== Small-molecule metabolites annotated in goat (Capra hircus) testicular tissue ==

Testicular tissue was taken from goats, some kept as controls and others exposed to uranium, cesium or both, and was profiled by untargeted liquid chromatography–mass spectrometry. Both elements are environmental contaminants of concern around nuclear sites, and the testis is studied as a tissue that may be sensitive to them. The names here cover all samples together, so they describe which compounds were annotated in the tissue, not how exposure changed them.

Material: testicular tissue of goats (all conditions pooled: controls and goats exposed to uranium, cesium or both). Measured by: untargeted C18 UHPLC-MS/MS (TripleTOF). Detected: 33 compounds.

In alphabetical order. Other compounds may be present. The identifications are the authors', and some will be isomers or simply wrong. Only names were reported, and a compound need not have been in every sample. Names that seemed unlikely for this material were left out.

Adenine
ADP
Ala-Phe
AMP
Betaine
CAR 2:0
CAR 4:0
Carnitine
Choline
Creatine
Creatinine
Cys-Gly
Cytidine
Glu-Ile
Glutamine
Glutathione disulfide
Gly-Leu
Glycerophosphocholine
Glycine
Hypoxanthine
LPC 18:0
Lysine
Methionine
Nicotinamide
Ornithine
Phe-Phe
Phe-Tyr
Phosphocreatine
S-Adenosylmethionine
Threonine
Tryptophan
Uracil
Xanthine

Annotations span the creatine–phosphocreatine energy buffer, carnitine with short-chain acylcarnitines, one-carbon and methyl-donor metabolites such as S-adenosylmethionine, betaine and choline, and purine nucleotides with their breakdown products hypoxanthine and xanthine. Several small dipeptides and glutathione disulfide also appear. Most identifications were putative, based on mass and spectral matching, not confirmed with standards.